Title: Lipids of human metastatic triple-negative breast cancer xenograft fragments after two days on the chick chorioallantoic membrane (negative-mode LC-MS)

Fresh fragments of a human metastatic triple-negative breast cancer, grown first as a patient-derived xenograft in mice, were engrafted onto the chorioallantoic membrane of fertilized chicken eggs. In this model the tumour draws nutrients and lipids from the chick embryo's circulation. Fragments were collected two days after engraftment and their lipids profiled by reversed-phase LC-MS in negative ion mode.

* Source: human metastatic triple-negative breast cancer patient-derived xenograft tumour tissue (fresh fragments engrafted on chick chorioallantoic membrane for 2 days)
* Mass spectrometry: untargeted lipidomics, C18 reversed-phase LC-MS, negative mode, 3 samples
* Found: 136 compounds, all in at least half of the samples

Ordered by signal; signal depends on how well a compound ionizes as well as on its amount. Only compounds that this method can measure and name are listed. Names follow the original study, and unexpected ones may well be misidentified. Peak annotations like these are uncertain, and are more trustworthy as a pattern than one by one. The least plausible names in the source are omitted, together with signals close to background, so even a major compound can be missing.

* PC 16:0_18:1
* PC 18:0_20:4
* PC 18:1_18:1
* PC 18:0_18:1
* PC 16:0_20:4
* PC 16:0_18:2
* PC 16:0_16:0
* PC 16:0_16:1
* Cer 18:1;O2/16:0
* PC 18:0_18:2
* Cer 18:1;O2/24:0
* PC 14:0_18:1
* PG 18:0_18:1
* PI 18:0_20:4
* PC 16:0_20:3
* Cer 18:1;O2/24:1
* PC 18:0_20:3
* PC 16:0_18:0
* PE 18:0_22:6
* PE 18:1_20:4
* PC 18:1_18:2
* PC 14:0_16:0
* Cer 18:1;O2/22:0
* PE 16:0_18:2
* PE 18:0_18:2
* PC 18:0_22:6
* PE 18:1_18:2
* PC 16:1_16:1
* Cer 18:1;O2/18:0
* PE 18:0_20:4
* PE 16:0_22:4
* PC 16:0_22:4
* PC O-16:1_20:4
* PC 18:1_20:3
* PC O-18:0_20:4
* PE 18:0_18:1
* PG 16:0_18:1
* Cer 18:1;O2/23:0
* PC O-16:0_20:4
* PC 18:0_22:4
* PG 18:1_18:1
* PC 18:2_18:2
* PC 17:0_18:1
* PE 16:0_18:1
* PC O-18:1_16:0
* PC O-16:1_18:1
* PE O-18:1_20:4
* PC 18:1_20:1
* Cer 18:1;O2/20:0
* PE 16:0_22:6
* PE O-16:1_20:4
* PC 16:1_18:2
* PC 16:0_17:1
* HexCer 18:1;O2/16:0
* LPC 18:0
* PE 16:0_20:4
* LPC 16:0
* PE O-16:1_22:6
* PE 16:1_18:2
* PG 18:1_18:2
* PE 18:1_22:4
* PC O-18:1_20:4
* PE 18:0_20:3
* PE O-18:1_22:6
* PC O-16:0_16:0
* PE 18:0_22:5
* PC O-16:1_18:2
* PC O-16:1_16:0
* PC 15:0_16:0
* PC 16:0_17:0
* PE O-18:1_22:5
* PE O-16:1_18:1
* PE O-16:1_22:4
* PC O-18:1_18:1
* PC O-16:0_22:6
* PI 18:0_18:2
* PC 14:0_16:1
* PI 18:1_20:4
* PI 16:0_20:4
* PC 15:0_18:0
* PC 18:1_22:4
* PC 17:0_18:2
* PC 17:0_20:4
* PC O-16:0_20:3
* PE 18:0_22:4
* PC 18:0_18:0
* PE O-16:1_20:3
* LPC 18:1
* PE 18:1_22:6
* PE O-18:1_18:1
* PC O-16:0_18:2
* PC O-18:1_20:3
* PE O-18:1_18:2
* PE O-18:1_22:4
* PI 16:0_18:1
* PI 18:0_18:1
* PI 18:0_22:6
* PC O-16:0_22:4
* PC O-18:0_18:1
* CL 18:1_18:1_18:2_18:2
* PG 16:1_18:1
* PI 18:0_22:4
* PE 18:0_20:2
* PG 16:0_16:0
* PE 16:0_16:1
* CL 18:1_18:2_18:2_18:2
* Cer 18:0;O2/16:0
* CL 18:1_18:1_18:1_18:2
* Hex2Cer 34:1;O2
* LPE 18:0
* PI 16:0_20:3
* PC 14:0_14:0
* PI 16:0_18:2
* PE O-18:1_20:3
* PG 16:0_18:2
* LacCer 18:1;O2/24:1
* HexCer 18:1;O2/24:0
* LPC 20:4
* CL 18:2_18:2_18:2_18:2
* PC O-18:1_18:2
* PI 16:0_22:6
* PG 18:1_22:6
* LPE 20:4
* LacCer 18:1;O2/22:0
* LPC 18:2
* LPC O-18:1
* PE 16:0_18:0
* PE O-16:1_16:0
* PE O-18:1_16:0
* LPC 16:1
* PG 18:1_20:4
* LPC O-18:0
* PE O-18:0_22:4
* PE O-18:0_20:4
* LPC O-16:0
* LPC 20:3

Phosphatidylcholines dominate, led by PC 16:0_18:1, and ceramides with 16:0 and 24:0 acyl chains are prominent in the upper part of the list. Signal ranks depend on how well each lipid class ionizes in negative mode. The tissue may include mouse stroma and some chick membrane tissue as well as human tumour cells.